# Nicotianoside IIc

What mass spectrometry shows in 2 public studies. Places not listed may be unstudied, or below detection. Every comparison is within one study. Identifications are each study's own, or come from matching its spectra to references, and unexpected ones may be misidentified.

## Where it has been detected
- shoot (Nicotiana attenuata)  1 study
- leaf (Nicotiana attenuata)  1 study
- shoot (Nicotiana tabacum)  1 study

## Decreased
- GGPPS silencing vs wild type [leaves of 42-day-old elongated Nicotiana attenuata plants]: 35x (n=5)
- UGT91T1 silencing vs wild type [leaves of 42-day-old elongated Nicotiana attenuata plants]: 14x (n=5)